**Tyrosine (entries 1 to 227 of 909)**

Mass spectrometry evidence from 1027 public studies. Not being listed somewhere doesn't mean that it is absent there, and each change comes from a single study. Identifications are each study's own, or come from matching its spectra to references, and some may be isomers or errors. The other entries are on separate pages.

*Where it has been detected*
blood serum (Homo sapiens) [57 studies]
blood plasma (Homo sapiens) [56 studies]
feces (Mus musculus) [53 studies]
blood serum (Mus musculus) [53 studies]
feces (Homo sapiens) [39 studies]
liver (Mus musculus) [34 studies]
blood plasma (Mus musculus) [21 studies]
blood serum (Rattus norvegicus) [16 studies]
urine (Homo sapiens) [14 studies]
colon contents (Mus musculus) [13 studies]
rumen fluid (Bos taurus) [11 studies]
cecal contents (Mus musculus) [11 studies]
brain (Mus musculus) [11 studies]
heart (Mus musculus) [10 studies]
saliva (Homo sapiens) [9 studies]
blood (Homo sapiens) [8 studies]
cultured cells (Staphylococcus aureus) [8 studies]
leaf (Arabidopsis thaliana) [6 studies]
cultured cells (Escherichia coli) [6 studies]
cecal contents (Gallus gallus) [6 studies]
cultured cells (Saccharomyces cerevisiae) [6 studies]
bone marrow-derived macrophages (Mus musculus) [5 studies]
blood plasma (Bos taurus) [4 studies]
blood serum (Bos taurus) [4 studies]
milk (Bos taurus) [4 studies]
cultured cells (Chlamydomonas reinhardtii) [4 studies]
hippocampus (Mus musculus) [4 studies]
colon (Mus musculus) [4 studies]
intestinal contents (Mus musculus) [4 studies]
kidney (Mus musculus) [4 studies]
blood serum (Ovis aries) [4 studies]
feces (Rattus norvegicus) [4 studies]
cecal contents (Rattus norvegicus) [4 studies]
liver (Rattus norvegicus) [4 studies]
cultured cells (Salmonella enterica) [4 studies]
blood serum (Sus scrofa) [4 studies]
root (Arabidopsis thaliana) [3 studies]
mycelium (Aspergillus fumigatus) [3 studies]
feces (Bos taurus) [3 studies]
larva (Danio rerio) [3 studies]
HEK293 cells (Homo sapiens) [3 studies]
colon (Homo sapiens) [3 studies]
HepG2 cells (Homo sapiens) [3 studies]
breast milk (Homo sapiens) [3 studies]
red blood cells (Homo sapiens) [3 studies]
cultured cells (Klebsiella pneumoniae) [3 studies]
cerebral cortex (Mus musculus) [3 studies]
RAW264.7 cells (Mus musculus) [3 studies]
gastrocnemius muscle (Mus musculus) [3 studies]
leaf (Nicotiana tabacum) [3 studies]
blood plasma (Rattus norvegicus) [3 studies]
cultured cells (Schizosaccharomyces pombe) [3 studies]
tuber (Solanum tuberosum) [3 studies]
blood plasma (Sus scrofa) [3 studies]
leaf (Triticum aestivum) [3 studies]
leaf (Arabidopsis thaliana with Pseudomonas syringae) [2 studies]
shoot (Arabidopsis thaliana) [2 studies]
cultured cells (Bacillus siamensis) [2 studies]
rectal contents (Bos taurus) [2 studies]
leaf (Camellia sinensis) [2 studies]
cultured cells (Candida albicans) [2 studies]
cultured cells (Candida glabrata) [2 studies]
rumen fluid (Capra hircus) [2 studies]
blood serum (Capra hircus) [2 studies]
seed (Chenopodium quinoa) [2 studies]
cultured cells (Chlorella sp.) [2 studies]
intestinal contents (Cyprinus carpio) [2 studies]
head (Drosophila melanogaster) [2 studies]
liver (Eleutheronema tetradactylum) [2 studies]
hepatopancreas (Eriocheir sinensis) [2 studies]
blood serum (Gallus gallus) [2 studies]
follicular fluid (Homo sapiens) [2 studies]
seminal plasma (Homo sapiens) [2 studies]
MDA-MB-231 cells (Homo sapiens) [2 studies]
U2OS cells (Homo sapiens) [2 studies]
A549 cells (Homo sapiens) [2 studies]
dried blood spot (Homo sapiens) [2 studies]
AGS cells (Homo sapiens) [2 studies]
sputum (Homo sapiens) [2 studies]
Jurkat cells (Homo sapiens) [2 studies]
cerebrospinal fluid (Homo sapiens) [2 studies]
THP-1 cells (Homo sapiens) [2 studies]
cultured cells (Komagataella phaffii) [2 studies]
intestinal contents (Larimichthys crocea) [2 studies]
promastigotes (Leishmania donovani) [2 studies]
blood plasma (Macaca mulatta with Plasmodium knowlesi) [2 studies]
lung (Mus musculus) [2 studies]
testis (Mus musculus) [2 studies]
placenta (Mus musculus) [2 studies]
stomach (Mus musculus) [2 studies]
tumor-associated macrophages (Mus musculus) [2 studies]
hepatocellular carcinoma (Mus musculus) [2 studies]
skeletal muscle (Mus musculus) [2 studies]
urine (Mus musculus) [2 studies]
immortalized bone marrow-derived macrophages (Mus musculus) [2 studies]
quadriceps muscle (Mus musculus) [2 studies]
embryonic fibroblasts (Mus musculus) [2 studies]
liver (Oncorhynchus mykiss) [2 studies]
seed (Oryza sativa) [2 studies]
grain (Oryza sativa) [2 studies]
rumen fluid (Ovis aries) [2 studies]
cultured cells (Phaeodactylum tricornutum) [2 studies]
cultured cells (Prochlorococcus marinus) [2 studies]
cultured cells (Pseudomonas aeruginosa) [2 studies]
cultured cells (Pseudomonas putida) [2 studies]
esophagus (Rattus norvegicus) [2 studies]
kidney (Rattus norvegicus) [2 studies]
leaf (Solanum lycopersicum) [2 studies]
leaf (Solanum tuberosum) [2 studies]
heart (Sus scrofa) [2 studies]
immature Sertoli cells (Sus scrofa) [2 studies]
biceps femoris muscle (Sus scrofa) [2 studies]
feces (Sus scrofa) [2 studies]
milk (Sus scrofa) [2 studies]
cultured cells (Thalassiosira pseudonana) [2 studies]
leaf (Vitis vinifera) [2 studies]
wine (Vitis vinifera) [2 studies]
cultured cells (Acidithiobacillus ferrooxidans) [1 study]
cultured cells (Acinetobacter baumannii) [1 study]
intestinal contents (Acrossocheilus fasciatus) [1 study]
salivary gland (Aedes aegypti) [1 study]
skin (Ahaetulla prasina) [1 study]
cultured cells (Alexandrium pacificum) [1 study]
leaf (Amaranthus caudatus) [1 study]
seed (Amaranthus caudatus) [1 study]
leaf (Amaranthus cruentus) [1 study]
seed (Amaranthus cruentus) [1 study]
leaf (Amaranthus hypochondriacus) [1 study]
seed (Amaranthus hypochondriacus) [1 study]
cultured cells (Amphidinium sp.) [1 study]
jejunal contents (Anas platyrhynchos) [1 study]
skin (Anas platyrhynchos) [1 study]
feces (Andrias davidianus) [1 study]
larva (Anisakis simplex) [1 study]
whole body (Anopheles coluzzii with Plasmodium falciparum) [1 study]
embryo (Anopheles gambiae) [1 study]
brain (Apis mellifera) [1 study]
abdomen (Apis mellifera) [1 study]
hindgut (Apis mellifera) [1 study]
hemolymph (Apis mellifera) [1 study]
liver (Aquarana catesbeiana) [1 study]
leaf (Arabidopsis lyrata) [1 study]
leaf (Arabidopsis thaliana with Botrytis cinerea) [1 study]
whole plant (Arabidopsis thaliana) [1 study]
seedling (Arabidopsis thaliana) [1 study]
cell suspension culture (Arabidopsis thaliana) [1 study]
aerial parts (Arabidopsis thaliana) [1 study]
seed (Arabidopsis thaliana) [1 study]
leaf (Arachis hypogaea) [1 study]
leaf (Arrhenatherum elatius) [1 study]
polyp (Aurelia coerulea) [1 study]
polyp (Aurelia coerulea with Bacillus paramycoides) [1 study]
fruiting body (Auricularia heimuer) [1 study]
cultured cells (Auxenochlorella pyrenoidosa) [1 study]
grain (Avena sativa) [1 study]
coelomic fluid (Azumapecten farreri) [1 study]
cultured cells (Bacteria) [1 study]
taproot (Beta vulgaris) [1 study]
brain (Bombus terrestris) [1 study]
hemolymph (Bombus terrestris) [1 study]
midgut (Bombyx mori) [1 study]
whole organism (Bombyx mori) [1 study]
whole larva (Bombyx mori) [1 study]
lung (Bos grunniens) [1 study]
liver (Bos grunniens) [1 study]
rumen fluid (Bos grunniens) [1 study]
milk (Bos grunniens) [1 study]
jejunum (Bos grunniens) [1 study]
jejunum (Bos grunniens with Escherichia coli) [1 study]
jejunum (Bos grunniens with Escherichia coli with Pediococcus pentosaceus) [1 study]
liver (Bos taurus) [1 study]
rumen epithelium (Bos taurus) [1 study]
MDBK cells (Bos taurus) [1 study]
jejunal contents (Bos taurus) [1 study]
kefir (Bos taurus) [1 study]
mammary epithelial cells (Bos taurus) [1 study]
mammary gland (Bos taurus) [1 study]
shoot (Brassica napus) [1 study]
root (Brassica rapa) [1 study]
leaf (Bromus erectus) [1 study]
milk (Bubalus bubalis) [1 study]
whole organism (Caenorhabditis elegans) [1 study]
young adult (Caenorhabditis elegans) [1 study]
copepodite (Calanus helgolandicus with Calanus finmarchicus) [1 study]
tea infusion (Camellia sinensis) [1 study]
milk (Camelus bactrianus) [1 study]
blood plasma (Canis lupus familiaris) [1 study]
ovary (Canis lupus familiaris) [1 study]
blood serum (Canis lupus familiaris) [1 study]
inflorescence (Cannabis sativa) [1 study]
blood plasma (Capra hircus) [1 study]
skeletal muscle (Capra hircus) [1 study]
skin (Capra hircus) [1 study]
rectal contents (Capra hircus) [1 study]
milk (Capra hircus) [1 study]
feces (Capra hircus) [1 study]
ovary (Capra hircus) [1 study]
uterus (Capra hircus) [1 study]
pericarp (Capsicum annuum) [1 study]
seed (Capsicum annuum) [1 study]
placenta (Capsicum annuum) [1 study]
calyx (Capsicum annuum) [1 study]
fruit stalk (Capsicum annuum) [1 study]
shoot apical meristem (Carica papaya) [1 study]
cultured cells (Chaetoceros affinis) [1 study]
seed (Chenopodium album) [1 study]
seed (Chenopodium formosanum) [1 study]
leaf (Chimonobambusa quadrangularis) [1 study]
cultured cells (Chlorella) [1 study]
plant-based burger (Cicer arietinum with Beta vulgaris with Daucus carota with Allium cepa with Allium sativum with Avena sativa with Manihot esculenta) [1 study]
fruit pith (Citrus reticulata) [1 study]
pistil (Clematis) [1 study]
cultured cells (Coscinodiscus granii) [1 study]
cultured cells (Coscinodiscus granii with Lagenisma coscinodisci) [1 study]
sperm (Crassostrea gigas) [1 study]
oocytes (Crassostrea gigas) [1 study]
CHO cells (Cricetulus griseus) [1 study]
needle (Cryptomeria fortunei) [1 study]
leaf (Cucumis sativus) [1 study]
hindgut (Cyprinus carpio) [1 study]
hindgut (Cyprinus carpio with Aeromonas hydrophila) [1 study]
mycelium (Cytospora chrysosperma) [1 study]
xylem (Dalbergia odorifera) [1 study]
larva (Danio rerio with Streptococcus pneumoniae) [1 study]
intestine (Danio rerio) [1 study]
tuber (Dioscorea polystachya) [1 study]
cultured cells (Ditylum sp.) [1 study]